Title: Deoxyinosine

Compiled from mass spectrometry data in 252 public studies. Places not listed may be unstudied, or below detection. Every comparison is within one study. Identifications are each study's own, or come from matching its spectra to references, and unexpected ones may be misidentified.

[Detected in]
• feces (Mus musculus) — 34 studies
• feces (Homo sapiens) — 25 studies
• liver (Mus musculus) — 19 studies
• cecal contents (Mus musculus) — 9 studies
• rumen fluid (Bos taurus) — 7 studies
• colon contents (Mus musculus) — 5 studies
• feces (Rattus norvegicus) — 5 studies
• cecal contents (Gallus gallus) — 4 studies
• intestinal contents (Mus musculus) — 4 studies
• cecal contents (Rattus norvegicus) — 4 studies
• urine (Homo sapiens) — 3 studies
• gastrocnemius muscle (Mus musculus) — 3 studies
• intestinal contents (Cyprinus carpio) — 2 studies
• head (Drosophila melanogaster) — 2 studies
• liver (Eleutheronema tetradactylum) — 2 studies
• blood plasma (Gallus gallus) — 2 studies
• cultured cells (Helicobacter pylori) — 2 studies
• HEK293 cells (Homo sapiens) — 2 studies
• blood serum (Homo sapiens) — 2 studies
• colon (Homo sapiens) — 2 studies
• intestinal contents (Larimichthys crocea) — 2 studies
• RAW264.7 cells (Mus musculus) — 2 studies
• lung (Mus musculus) — 2 studies
• heart (Mus musculus) — 2 studies
• quadriceps muscle (Mus musculus) — 2 studies
• brain (Mus musculus) — 2 studies
• blood serum (Ovis aries) — 2 studies
• intestinal contents (Acrossocheilus fasciatus) — 1 study
• cultured cells (Aeromonas veronii) — 1 study
• jejunal contents (Anas platyrhynchos) — 1 study
• feces (Andrias davidianus) — 1 study
• hindgut (Apis mellifera) — 1 study
• liver (Aquarana catesbeiana) — 1 study
• polyp (Aurelia coerulea) — 1 study
• polyp (Aurelia coerulea with Bacillus paramycoides) — 1 study
• cultured cells (Auxenochlorella pyrenoidosa) — 1 study
• midgut (Bombyx mori) — 1 study
• whole organism (Bombyx mori) — 1 study
• liver (Bos grunniens) — 1 study
• rumen fluid (Bos grunniens) — 1 study
• milk (Bos grunniens) — 1 study
• jejunal contents (Bos taurus) — 1 study
• feces (Bos taurus) — 1 study
• milk (Bos taurus) — 1 study
• milk (Bubalus bubalis) — 1 study
• milk (Camelus bactrianus) — 1 study
• rumen fluid (Capra hircus) — 1 study
• blood serum (Capra hircus) — 1 study
• milk (Capra hircus) — 1 study
• feces (Capra hircus) — 1 study
• uterus (Capra hircus) — 1 study
• feces (Cervus elaphus) — 1 study
• antler tip mesenchyme (Cervus nippon) — 1 study
• visceral mass (Corbicula fluminea) — 1 study
• hindgut (Cyprinus carpio) — 1 study
• hindgut (Cyprinus carpio with Aeromonas hydrophila) — 1 study
• larva (Danio rerio) — 1 study
• whole body (Drosophila melanogaster) — 1 study
• intestine (Eleutheronema tetradactylum) — 1 study
• milk (Equus asinus) — 1 study
• milk (Equus caballus) — 1 study
• cultured cells (Escherichia coli) — 1 study
• feces (Felis catus) — 1 study
• lung (Gallus gallus) — 1 study
• lung (Gallus gallus with Avian orthoavulavirus 1) — 1 study
• ileal contents (Gallus gallus) — 1 study
• blood plasma (Gallus gallus with Mycoplasma synoviae) — 1 study
• liver (Homo sapiens) — 1 study
• HL-60 cells (Homo sapiens) — 1 study
• vagina (Homo sapiens) — 1 study
• bronchoalveolar lavage fluid (Homo sapiens) — 1 study
• HK-2 cells (Homo sapiens) — 1 study
• AGS cells (Homo sapiens) — 1 study
• left atrial appendage (Homo sapiens) — 1 study
• kidney (Homo sapiens) — 1 study
• H1975 cells (Homo sapiens) — 1 study
• bronchial epithelial lining fluid (Homo sapiens) — 1 study
• Ramos cells (Homo sapiens) — 1 study
• PC-3M cells (Homo sapiens) — 1 study
• U2OS cells (Homo sapiens) — 1 study
• skin (Homo sapiens) — 1 study
• patient-derived xenograft tumor (Homo sapiens with Mus musculus) — 1 study
• breast tumor (Homo sapiens) — 1 study
• meconium (Homo sapiens) — 1 study
• SCC13 cells (Homo sapiens) — 1 study
• MCF-7 cells (Homo sapiens) — 1 study
• MDA-MB-231 cells (Homo sapiens) — 1 study
• milk (Homo sapiens) — 1 study
• glioblastoma xenograft (Homo sapiens with Mus musculus) — 1 study
• regulatory T cells (Homo sapiens) — 1 study
• ascending aorta (Homo sapiens) — 1 study
• pancreas (Homo sapiens) — 1 study
• Panc 10.05 cells (Homo sapiens) — 1 study
• ISE6 cells (Ixodes scapularis) — 1 study
• ISE6 cells (Ixodes scapularis with Anaplasma phagocytophilum) — 1 study
• ISE6 cells (Ixodes scapularis with Borrelia burgdorferi) — 1 study
• ISE6 cells (Ixodes scapularis with Rickettsia buchneri) — 1 study
• cultured cells (Komagataella phaffii) — 1 study
• anterior insular cortex (Macaca fascicularis) — 1 study
• parietal cortex (Macaca fascicularis) — 1 study
• primary visual cortex (Macaca fascicularis) — 1 study
• colon (Macaca fascicularis) — 1 study
• hemolymph (Macrobrachium rosenbergii) — 1 study
• feces (Manis javanica with Manis pentadactyla) — 1 study
• feces (Mus musculus with Romboutsia ilealis) — 1 study
• lung (Mus musculus with Aspergillus fumigatus) — 1 study
• testis (Mus musculus) — 1 study
• blood serum (Mus musculus) — 1 study
• feces (Mus musculus with Rhizopus microsporus) — 1 study
• BV-2 cells (Mus musculus) — 1 study
• tumor-associated macrophages (Mus musculus) — 1 study
• feces (Mus musculus with Limosilactobacillus fermentum) — 1 study
• hippocampus (Mus musculus) — 1 study
• 4T1 tumor (Mus musculus) — 1 study
• MSIE cells (Mus musculus) — 1 study
• intestine (Mus musculus) — 1 study
• colon (Mus musculus) — 1 study
• colorectal tumor (Mus musculus) — 1 study
• colonic contents (Mus musculus) — 1 study
• gut contents (Mus musculus) — 1 study
• intestinal contents (Mus musculus with Escherichia coli) — 1 study
• stomach (Mus musculus) — 1 study
• NIH-3T3 cells (Mus musculus) — 1 study
• skeletal muscle (Mus musculus) — 1 study
• embryonic stem cells (Mus musculus) — 1 study
• placenta (Mus musculus) — 1 study
• embryonic fibroblasts (Mus musculus) — 1 study
• peritoneal macrophages (Mus musculus) — 1 study
• cerebral cortex (Mus musculus) — 1 study
• striatum (Mus musculus) — 1 study
• blood serum (Oreochromis niloticus) — 1 study
• longissimus dorsi muscle (Ovis aries) — 1 study
• rumen fluid (Ovis aries) — 1 study
• rumen contents (Ovis aries) — 1 study
• milk (Ovis aries) — 1 study
• gill (Penaeus vannamei) — 1 study
• hepatopancreas (Penaeus vannamei) — 1 study
• hemolymph (Plagiodera versicolora) — 1 study
• cultured cells (Pseudomonas umsongensis) — 1 study
• esophagus (Rattus norvegicus) — 1 study
• liver (Rattus norvegicus) — 1 study
• kidney (Rattus norvegicus) — 1 study
• hippocampus (Rattus norvegicus) — 1 study
• feces (Rhinolophus ferrumequinum) — 1 study
• intestine (Seriola dumerili) — 1 study
• intestinal contents (Siniperca chuatsi) — 1 study
• cultured cells (Staphylococcus aureus) — 1 study
• cultured cells (Streptomyces clavuligerus) — 1 study
• cultured cells (Streptomyces coelicolor) — 1 study
• cultured cells (Streptomyces virginiae) — 1 study
• blood serum (Sus scrofa) — 1 study
• colon contents (Sus scrofa) — 1 study
• cervix (Sus scrofa) — 1 study
• endometrium (Sus scrofa) — 1 study
• heart (Sus scrofa) — 1 study
• milk (Sus scrofa) — 1 study
• ileum (Sus scrofa) — 1 study
• jejunal contents (Sus scrofa) — 1 study
• feces (Trachemys scripta elegans) — 1 study
• aerobic granular sludge (microbial community) — 1 study
• agricultural soil (microbial community) — 1 study
• supragingival dental plaque (microbial community with Homo sapiens) — 1 study

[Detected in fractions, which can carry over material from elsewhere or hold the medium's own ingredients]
• cultured cells, culture medium (Bacillus sp. HC-1) — 1 study
• duodenum, mucus (Camelus bactrianus) — 1 study
• jejunum, mucus (Camelus bactrianus) — 1 study
• ileum, mucus (Camelus bactrianus) — 1 study
• cultured cells, culture medium (Leucobacter sp. HA-1 with Bacillus sp. HC-1) — 1 study
• cultured cells, culture medium (Leucobacter sp. HA-1 with Gordonia sp. HAEJ-1) — 1 study
• cultured cells, culture medium (Pseudarthrobacter oxydans) — 1 study

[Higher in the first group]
• cecal content of 7-week-old female C57BL/6 mice; Charles River (hyperparasitemia-susceptible) vs Jackson (resistant) vendor mice: 3.6x (n=6)
• left colon tissue from colorectal cancer patients; left-sided tubular adenocarcinoma vs matched normal colon: 2.8x (n=10)
• Auxenochlorella pyrenoidosa cells from 60-day co-cultures with lake-water bacteria; low florfenicol vs none, both with PLA microplastics: 6.1x (n=3)
• culture supernatant of 1/10 LB medium supplemented with Gordonia sp. HAEJ-1 cell-lysate supernatant; Leucobacter sp. HA-1 grown vs uninoculated, in medium with Gordonia sp. HAEJ-1 lysate: 3.5x (n=3)
• BHI culture supernatant of Parabacteroides distasonis NSP007; live P. distasonis culture vs heat-killed inoculum (24 h in BHI): 5.8x (n=3)
• lower esophagus of male Wistar rats; quercetin (100 mg/kg, 14 days) vs saline, both with reflux esophagitis: 2.3x (n=6)
• lung of female ApoE-/- mice; cigarette smoke vs filtered air, 6 months: 2.4x (n=9)
• immortalized mouse small intestinal epithelial (MSIE) cells; 2 mM butyrate (2 days) vs untreated: 4.4x (n=4)
• skin biopsies from the lower leg of older human adults; acute wound edge day 7 vs unwounded skin: 2.1x (n=13)
• skin biopsies from the lower leg of older human adults; acute wound edge day 7 vs day 1: 1.7x (n=13)
• skin biopsies from the lower leg of older human adults; chronic venous ulcer edge vs unwounded skin: 2.7x (n=9)

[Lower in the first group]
• Streptococcus suis ATCC 700794 cells grown in Todd-Hewitt broth to exponential phase; tylosin-selected macrolide-resistant strain vs sensitive parent strain: 2.4x (n=6)
• immortalized mouse embryonic fibroblasts (Pkm2 floxed, Cre-ER); Pkm2 knockout (4-hydroxytamoxifen-induced Cre-ER) vs wild type: 2.4x (n=4)
• intestinal contents of male C57BL/6J mice; 24 h fasting vs ad libitum feeding: 3x (n=5)
• liver of young male C57BL/6J mice; 2-h nighttime restricted feeding vs ad libitum regular diet: 1.9x (n=5)
• liver of female C57BL/6 mice; TCDD 10 µg/kg vs sesame oil vehicle (every 4 days for 28 days): 3.9x (n=5)
• liver of C57BL/6 mice; postnatal day 56 vs postnatal day 21, vehicle-treated: 1.8x (n=6)
• lung of female ApoE-/- mice; smoking cessation after 3 months vs continued cigarette smoke, 6 months: 2.2x (n=9)
• human PC-3M prostate cancer cells; KMT9α siRNA knockdown vs control siRNA (72 h): 1.8x (n=6)
• mouse RAW 264.7 macrophage cells; LPS (1 µg/ml, 24 h) vs vehicle: 5.1x (n=7)